Met-Ile

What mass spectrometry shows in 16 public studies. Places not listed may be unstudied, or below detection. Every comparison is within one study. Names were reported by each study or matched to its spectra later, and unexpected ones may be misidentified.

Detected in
• feces (Homo sapiens): 3 studies
• colon contents (Mus musculus): 2 studies
• intestinal contents (Acrossocheilus fasciatus): 1 study
• fruiting body (Auricularia heimuer): 1 study
• intestine (Ctenopharyngodon idella): 1 study
• intestinal contents (Cyprinus carpio): 1 study
• bronchoalveolar lavage fluid (Homo sapiens): 1 study
• breast milk (Homo sapiens): 1 study
• intestinal contents (Micropterus salmoides): 1 study
• cecal contents (Mus musculus): 1 study
• gill (Penaeus vannamei): 1 study
• fruit (Solanum lycopersicum): 1 study
• mycelium (Verticillium dahliae): 1 study